== CAR 14:2 ==

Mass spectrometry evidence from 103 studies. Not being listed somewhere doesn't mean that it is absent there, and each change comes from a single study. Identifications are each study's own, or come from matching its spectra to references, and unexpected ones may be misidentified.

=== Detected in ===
  blood serum (Homo sapiens) [23 studies]
  blood serum (Mus musculus) [16 studies]
  blood plasma (Homo sapiens) [14 studies]
  liver (Mus musculus) [4 studies]
  blood plasma (Rattus norvegicus) [3 studies]
  blood serum (Rattus norvegicus) [3 studies]
  skeletal muscle (Homo sapiens) [2 studies]
  synovial fluid (Homo sapiens) [2 studies]
  blood plasma (Mus musculus) [2 studies]
  heart left ventricle (Mus musculus) [2 studies]
  heart (Mus musculus) [2 studies]
  blood plasma (Canis lupus familiaris) [1 study]
  antler tip mesenchyme (Cervus nippon) [1 study]
  hindgut (Cyprinus carpio) [1 study]
  hindgut (Cyprinus carpio with Aeromonas hydrophila) [1 study]
  liver (Gallus gallus) [1 study]
  blood (Homo sapiens) [1 study]
  liver (Homo sapiens) [1 study]
  heart left ventricle (Homo sapiens) [1 study]
  diabetic foot ulcer (Homo sapiens with Staphylococcus aureus) [1 study]
  786-O xenograft tumor (Homo sapiens with Mus musculus) [1 study]
  kidney (Homo sapiens) [1 study]
  feces (Homo sapiens) [1 study]
  breast (Homo sapiens) [1 study]
  urine (Homo sapiens) [1 study]
  dried blood spot (Homo sapiens) [1 study]
  blood plasma (Homo sapiens with Plasmodium falciparum) [1 study]
  colorectum (Homo sapiens) [1 study]
  anterior insular cortex (Macaca fascicularis) [1 study]
  parietal cortex (Macaca fascicularis) [1 study]
  primary visual cortex (Macaca fascicularis) [1 study]
  intestinal contents (Micropterus salmoides) [1 study]
  oral squamous cell carcinoma (Mus musculus) [1 study]
  hepatocellular carcinoma (Mus musculus) [1 study]
  jejunum (Mus musculus) [1 study]
  tumor-associated macrophages (Mus musculus) [1 study]
  skeletal muscle (Mus musculus) [1 study]
  gastrocnemius muscle (Mus musculus) [1 study]
  brain (Mus musculus) [1 study]
  heart ventricle (Mus musculus) [1 study]
  brown adipose tissue (Mus musculus) [1 study]
  abdominal aorta (Oryctolagus cuniculus) [1 study]
  blood serum (Ovis aries) [1 study]
  longissimus dorsi muscle (Ovis aries) [1 study]
  kidney (Rattus norvegicus) [1 study]
  liver (Rattus norvegicus) [1 study]
  blood serum (Sus scrofa) [1 study]
  liver (Sus scrofa) [1 study]

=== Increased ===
  intratracheal LPS (8 h) vs saline, in serum of male C57BL/6 mice: 2.8x (n=5)
  podophyllotoxin (20 mg/kg/day) vs control, in serum of Sprague-Dawley rats: 2.1x (n=7)
  end-stage renal disease vs healthy, in blood serum of adults: 2.8x (n=68)
  high-fat diet vs chow, wild type at 4 months, in heart ventricle tissue of mice: 5.3x (n=10)
  high-fat diet vs chow, wild type at 10 months, in heart ventricle tissue of mice: 4.9x (n=6)
  high-fat diet vs chow, ob/ob at 2 months, in heart ventricle tissue of mice: 3.8x (n=10)
  high-fat diet vs chow, ob/ob at 4 months, in heart ventricle tissue of mice: 2.5x (n=9)
  high-fat diet vs chow, ob/ob at 10 months, in heart ventricle tissue of mice: 2.6x (n=10)
  high-fat diet vs control diet, in intestinal contents of largemouth bass (Micropterus salmoides): 3.5x (n=6)
  ccRCC tumour vs adjacent normal kidney, in surgically resected human kidney tissue from clear cell renal cell carcinoma patients: 12x (n=11)
  high-fat high-sucrose diet vs chow, both with NaCl water, 12 months old, in liver left lateral lobe of male C57BL/6J mice: 2.4x (n=8)

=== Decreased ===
  cholecystectomy vs sham operation, 6 weeks after surgery, in serum of C57BL/6 mice: 1.7x (n=6)
  myocardial ischemia-reperfusion (infarct border zone) vs sham, in left ventricular myocardium of male C57BL/6J mice: 8.2x (n=8)